Negative-mode metabolites in ileocecal contents of spontaneously hypertensive rats given irbesartan plus amlodipine or saline

Female spontaneously hypertensive rats were gavaged once daily for six weeks with either saline or a combination of irbesartan (15 mg/kg) and amlodipine (0.5 mg/kg). Irbesartan blocks the angiotensin II type 1 receptor, and amlodipine blocks L-type calcium channels in vascular smooth muscle; together they are a common dual antihypertensive regimen. Contents of the ileocecal region, a mix of host secretions, diet residue and gut microbes, were profiled by untargeted reverse-phase LC-MS in negative ion mode.

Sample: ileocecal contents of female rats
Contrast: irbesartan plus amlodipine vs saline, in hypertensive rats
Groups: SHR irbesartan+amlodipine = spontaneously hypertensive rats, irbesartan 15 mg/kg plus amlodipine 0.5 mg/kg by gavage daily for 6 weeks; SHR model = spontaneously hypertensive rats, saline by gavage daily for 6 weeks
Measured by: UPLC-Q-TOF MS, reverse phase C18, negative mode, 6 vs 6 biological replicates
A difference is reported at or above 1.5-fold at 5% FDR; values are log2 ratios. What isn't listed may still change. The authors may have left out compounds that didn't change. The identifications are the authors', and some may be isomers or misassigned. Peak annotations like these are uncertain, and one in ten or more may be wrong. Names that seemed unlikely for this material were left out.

Of 5 compounds tested, 1 was higher and none lower in “SHR irbesartan+amlodipine” than in “SHR model”.

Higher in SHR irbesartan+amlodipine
molecule	log2_ratio
Hypoxanthine	+2.0

Hypoxanthine, a purine breakdown product that both host cells and gut bacteria generate from nucleotide turnover, is higher with the drug combination. The rise is carried mostly by some of the treated animals rather than evenly by all of them. Only a handful of named metabolites were measured in this mode, so this is a narrow view of the gut contents.